## Untargeted negative-mode metabolites in feces of female C57BL/6J mice seven days after oral live Chlamydia muridarum

Female C57BL/6J mice received live Chlamydia muridarum elementary bodies by intragastric gavage, a route studied as a whole-organism oral vaccine against genital chlamydial infection. C. muridarum is a mouse-adapted obligate intracellular bacterium that can colonize the gut. Fecal pellets taken one week after inoculation were extracted with methanol and profiled by untargeted reverse-phase LC-MS/MS in negative ion mode.

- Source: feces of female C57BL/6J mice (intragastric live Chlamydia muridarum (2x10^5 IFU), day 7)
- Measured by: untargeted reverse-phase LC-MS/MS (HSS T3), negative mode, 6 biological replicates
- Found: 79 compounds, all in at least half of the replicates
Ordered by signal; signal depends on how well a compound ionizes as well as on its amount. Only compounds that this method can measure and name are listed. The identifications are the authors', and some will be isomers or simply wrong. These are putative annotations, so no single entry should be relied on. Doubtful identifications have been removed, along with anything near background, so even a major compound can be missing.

- Arachidonic acid
- Deoxycholic acid
- Hippuric acid
- Pentadecanoic acid
- Docosapentaenoic acid
- Gluconic acid
- Thymidine
- 4-Pyridoxic acid
- Mannose
- 7-Ketodeoxycholic acid
- Genistein
- 12-Ketochenodeoxycholic acid
- Indoxyl sulfate
- Succinic acid
- 3-Methyl-2-oxovaleric acid
- LPE 18:2
- Ribose
- 2-Oxobutanoic acid
- Pantothenic acid
- Uridine
- Uracil
- Nicotinic acid
- FA 17:1
- Tyrosine
- FA 22:4
- Citrulline
- Adenine
- Citric acid
- N-Acetylglutamic acid
- 3-Hydroxy-3-methylglutaric acid
- Pyroglutamic acid
- Palmitoleic acid
- 3-Methyl-2-oxobutanoic acid
- Glycitein
- LPE 18:1
- N-Acetylornithine
- p-Cresol sulfate
- Ala-Leu
- Hexadecanedioic acid
- Phytanic acid
- MG 18:1
- 4-Hydroxyphenylacetic acid
- LPA 16:0
- Uric acid
- Glutamine
- Xanthosine
- Daidzein
- 2-Oxoglutaric acid
- Urocanic acid
- Allantoin
- Glucaric acid
- Phenylpropanoic acid
- Arginine
- gamma-Glu-Leu
- Galacturonic acid
- 3-Hydroxyanthranilic acid
- Malic acid
- Deoxyguanosine
- Protocatechuic acid
- Glyceric acid
- Malonic acid
- MG 18:0
- Phenylacetic acid
- N-Acetylphenylalanine
- 3-Hydroxybenzoic acid
- Formononetin
- N-Acetylvaline
- N-Acetyltyrosine
- Monolinolein
- Thr-Phe
- Phenylpyruvic acid
- UMP
- Ala-Tyr
- Deoxycytidine
- 9,10-DiHOME
- Ala-Pro
- Tryptophan
- Glu-Thr
- Heptanoic acid

Arachidonic acid and other long-chain fatty acids dominate the signal, alongside secondary and keto bile acids. Hippuric acid and the soy isoflavone genistein also rank high. Both depend partly on diet and on metabolism by gut bacteria.